**PE O-16:0_16:0**

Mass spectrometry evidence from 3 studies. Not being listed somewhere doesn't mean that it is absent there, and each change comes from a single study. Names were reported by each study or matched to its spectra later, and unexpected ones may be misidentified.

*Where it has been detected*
- DLD-1 cells (Homo sapiens) [1 study]
- breast cancer cell lines (Homo sapiens) [1 study]
- testis (Mus musculus) [1 study]